## Metabolites of field-collected Riccia sorocarpa thalli from a Swedish soil crust

Riccia sorocarpa is a widespread thallose liverwort that colonizes bare soil and biological soil crusts. Specimens collected in southern Sweden were cleaned, frozen and extracted in cold aqueous methanol. The extracts were analysed by reverse-phase LC–MS in negative ion mode. Metabolite names are tentative assignments from in-silico fragmentation matching.

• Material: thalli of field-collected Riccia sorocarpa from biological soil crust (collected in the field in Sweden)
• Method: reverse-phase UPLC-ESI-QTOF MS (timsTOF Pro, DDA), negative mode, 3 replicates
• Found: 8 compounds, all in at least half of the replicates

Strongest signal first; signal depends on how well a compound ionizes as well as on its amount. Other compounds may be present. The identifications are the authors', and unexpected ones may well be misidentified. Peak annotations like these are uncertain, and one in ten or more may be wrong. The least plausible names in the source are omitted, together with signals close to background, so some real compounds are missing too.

| Rank | Molecule | Detected in |
| --- | --- | --- |
| 1 | Malic acid | 3/3 |
| 2 | LPE 20:5 | 3/3 |
| 3 | Luteolin 7-glucuronide | 3/3 |
| 4 | Asparagine | 3/3 |
| 5 | Shikimic acid | 3/3 |
| 6 | FA 18:1 | 3/3 |
| 7 | LPE 18:0 | 3/3 |
| 8 | Riboflavin | 2/3 |

Malic acid dominates the annotated signals. Luteolin 7-glucuronide is prominent, in line with flavone glucuronides being common in Marchantiales. Shikimic acid, the precursor of aromatic amino acids and phenylpropanoids, is also detected.